## Dissolved metabolites released by the sea fan Gorgonia ventalina into filtered Caribbean seawater (targeted, negative mode)

Colonies of the common sea fan Gorgonia ventalina, an octocoral, were collected in the U.S. Virgin Islands. Each was incubated for 8 hours in illuminated tanks of 0.2 µm-filtered offshore seawater, and the water was compared with tanks of the same filtered seawater held without an organism. Dissolved metabolites were concentrated by solid-phase extraction on PPL resin and quantified against standards by targeted LC-MS/MS.

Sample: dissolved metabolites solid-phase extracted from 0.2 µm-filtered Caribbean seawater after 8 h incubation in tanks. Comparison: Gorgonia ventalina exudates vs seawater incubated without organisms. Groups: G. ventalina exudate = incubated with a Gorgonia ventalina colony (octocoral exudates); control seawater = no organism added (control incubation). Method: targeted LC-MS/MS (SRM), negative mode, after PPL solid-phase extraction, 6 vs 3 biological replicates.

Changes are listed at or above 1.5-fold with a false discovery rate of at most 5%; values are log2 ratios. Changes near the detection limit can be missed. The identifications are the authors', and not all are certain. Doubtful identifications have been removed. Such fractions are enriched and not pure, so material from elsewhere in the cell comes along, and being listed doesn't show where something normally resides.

Of 16 compounds compared, 2 were higher and none lower in “G. ventalina exudate” than in “control seawater”.

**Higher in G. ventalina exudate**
metabolite	log2_ratio	same_direction_in
Inosine	+3.0	6/6
Pantothenic acid	+2.2	6/6

Inosine and pantothenic acid (vitamin B5) were both higher in sea-fan water, indicating release of a nucleoside and a B vitamin. Pantothenic acid rose in water around several other benthic species as well, so it is not specific to this octocoral.